## Polar metabolites in potato tubers from two diploid lines, their self-grafts and reciprocal grafts (Solanum tuberosum)

The diploid potato lines CE3130 (early-maturing) and CE3027 (late-maturing) were grown intact, self-grafted, or reciprocally grafted in a greenhouse. In a graft, the tubers form on the rootstock but receive sugars and other assimilates from the leaves of the scion. Tubers were harvested at the end of the scion's vegetation period, so tubers under a late-maturing scion were collected later. Polar metabolites in tuber slices were measured by gas chromatography-mass spectrometry.

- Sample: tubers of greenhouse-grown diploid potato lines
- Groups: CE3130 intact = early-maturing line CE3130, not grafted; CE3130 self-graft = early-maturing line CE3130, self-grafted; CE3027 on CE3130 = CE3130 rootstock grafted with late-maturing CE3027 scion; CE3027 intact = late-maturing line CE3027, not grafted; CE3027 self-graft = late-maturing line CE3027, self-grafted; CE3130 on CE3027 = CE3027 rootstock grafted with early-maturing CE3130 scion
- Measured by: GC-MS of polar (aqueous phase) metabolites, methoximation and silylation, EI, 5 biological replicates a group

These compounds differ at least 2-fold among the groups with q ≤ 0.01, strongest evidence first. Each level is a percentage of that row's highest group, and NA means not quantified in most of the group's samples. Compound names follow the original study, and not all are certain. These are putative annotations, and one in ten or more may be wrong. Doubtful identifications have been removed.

Galactinol: CE3130 intact = 3, CE3130 self-graft = 3, CE3027 on CE3130 = 100, CE3027 intact = 53, CE3027 self-graft = 85, CE3130 on CE3027 = 5; myo-Inositol: CE3130 intact = 12, CE3130 self-graft = 9, CE3027 on CE3130 = 100, CE3027 intact = 39, CE3027 self-graft = 41, CE3130 on CE3027 = 20; Glutamine: CE3130 intact = 93, CE3130 self-graft = 79, CE3027 on CE3130 = 9, CE3027 intact = 17, CE3027 self-graft = 14, CE3130 on CE3027 = 100; Glucuronic acid: CE3130 intact = 17, CE3130 self-graft = 16, CE3027 on CE3130 = 99, CE3027 intact = 100, CE3027 self-graft = 99, CE3130 on CE3027 = 23; Asparagine: CE3130 intact = 100, CE3130 self-graft = 63, CE3027 on CE3130 = 23, CE3027 intact = 28, CE3027 self-graft = 18, CE3130 on CE3027 = 56; Dihydrouracil: CE3130 intact = 87, CE3130 self-graft = 100, CE3027 on CE3130 = 33, CE3027 intact = 31, CE3027 self-graft = 22, CE3130 on CE3027 = 45; Tyrosine: CE3130 intact = 17, CE3130 self-graft = 7, CE3027 on CE3130 = 50, CE3027 intact = 61, CE3027 self-graft = 100, CE3130 on CE3027 = 90; 3-Amino-2-piperidone: CE3130 intact = 80, CE3130 self-graft = 100, CE3027 on CE3130 = 18, CE3027 intact = 39, CE3027 self-graft = 51, CE3130 on CE3027 = 71; 3-Deoxyhexonic acid: CE3130 intact = 36, CE3130 self-graft = 33, CE3027 on CE3130 = 97, CE3027 intact = 97, CE3027 self-graft = 100, CE3130 on CE3027 = 60; Glucaric acid: CE3130 intact = 24, CE3130 self-graft = 19, CE3027 on CE3130 = 77, CE3027 intact = 75, CE3027 self-graft = 100, CE3130 on CE3027 = 18; Proline: CE3130 intact = 38, CE3130 self-graft = 29, CE3027 on CE3130 = 23, CE3027 intact = 95, CE3027 self-graft = 100, CE3130 on CE3027 = 56; Mannitol: CE3130 intact = 100, CE3130 self-graft = 35, CE3027 on CE3130 = 53, CE3027 intact = 11, CE3027 self-graft = 34, CE3130 on CE3027 = 12; Pipecolic acid: CE3130 intact = 63, CE3130 self-graft = 86, CE3027 on CE3130 = 17, CE3027 intact = 75, CE3027 self-graft = 27, CE3130 on CE3027 = 100; beta-Alanine: CE3130 intact = 100, CE3130 self-graft = 93, CE3027 on CE3130 = 39, CE3027 intact = 31, CE3027 self-graft = 44, CE3130 on CE3027 = 50; Threonine: CE3130 intact = 100, CE3130 self-graft = 76, CE3027 on CE3130 = 34, CE3027 intact = 55, CE3027 self-graft = 51, CE3130 on CE3027 = 88; Glyceric acid: CE3130 intact = 58, CE3130 self-graft = 45, CE3027 on CE3130 = 61, CE3027 intact = 89, CE3027 self-graft = 100, CE3130 on CE3027 = 25; Serine: CE3130 intact = 100, CE3130 self-graft = 91, CE3027 on CE3130 = 38, CE3027 intact = 72, CE3027 self-graft = 60, CE3130 on CE3027 = 90; Sorbitol: CE3130 intact = 44, CE3130 self-graft = 44, CE3027 on CE3130 = 70, CE3027 intact = 93, CE3027 self-graft = 100, CE3130 on CE3027 = 42.
2-Oxoglutaric acid: CE3130 intact = 24, CE3130 self-graft = 29, CE3027 on CE3130 = 31, CE3027 intact = 45, CE3027 self-graft = 100, CE3130 on CE3027 = 56; Lauric acid: CE3130 intact = 81, CE3130 self-graft = 87, CE3027 on CE3130 = 66, CE3027 intact = 30, CE3027 self-graft = 100, CE3130 on CE3027 = 84; 4-Hydroxybutyric acid: CE3130 intact = 43, CE3130 self-graft = 83, CE3027 on CE3130 = 38, CE3027 intact = 45, CE3027 self-graft = 100, CE3130 on CE3027 = 24; Aspartic acid: CE3130 intact = 100, CE3130 self-graft = 70, CE3027 on CE3130 = 53, CE3027 intact = 50, CE3027 self-graft = 53, CE3130 on CE3027 = 64; Caffeic acid: CE3130 intact = 37, CE3130 self-graft = 42, CE3027 on CE3130 = 77, CE3027 intact = 70, CE3027 self-graft = 100, CE3130 on CE3027 = 39; Glutamic acid: CE3130 intact = 82, CE3130 self-graft = 100, CE3027 on CE3130 = 49, CE3027 intact = 55, CE3027 self-graft = 56, CE3130 on CE3027 = 56; Phosphoethanolamine: CE3130 intact = 65, CE3130 self-graft = 55, CE3027 on CE3130 = 41, CE3027 intact = 80, CE3027 self-graft = 43, CE3130 on CE3027 = 100; Valine: CE3130 intact = 100, CE3130 self-graft = 66, CE3027 on CE3130 = 46, CE3027 intact = 83, CE3027 self-graft = 52, CE3130 on CE3027 = 76; cis-Aconitic acid: CE3130 intact = 100, CE3130 self-graft = 89, CE3027 on CE3130 = 48, CE3027 intact = 76, CE3027 self-graft = 47, CE3130 on CE3027 = 82; Gluconolactone: CE3130 intact = 45, CE3130 self-graft = 46, CE3027 on CE3130 = 100, CE3027 intact = 75, CE3027 self-graft = 76, CE3130 on CE3027 = 71; Isoleucine: CE3130 intact = 100, CE3130 self-graft = 41, CE3027 on CE3130 = 37, CE3027 intact = 80, CE3027 self-graft = 49, CE3130 on CE3027 = 60.

Many compounds follow the scion rather than the rootstock. Galactinol, myo-inositol and glucuronic acid peak in the groups with CE3027 leaves, including CE3130 rootstocks under a CE3027 scion. Glutamine and asparagine are highest where CE3130 is the scion, and this holds on a CE3027 rootstock too.